## Daidzein 4'-O-glucuronide

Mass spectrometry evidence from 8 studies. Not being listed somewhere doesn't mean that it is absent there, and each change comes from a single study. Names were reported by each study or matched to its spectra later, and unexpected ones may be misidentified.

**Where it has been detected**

- urine (Homo sapiens)	2 studies
- blood serum (Mus musculus)	2 studies
- blood plasma (Mus musculus)	1 study
- colon (Mus musculus)	1 study
- blood serum (Rattus norvegicus)	1 study
- urine (Rattus norvegicus)	1 study
- blood plasma (Sus scrofa)	1 study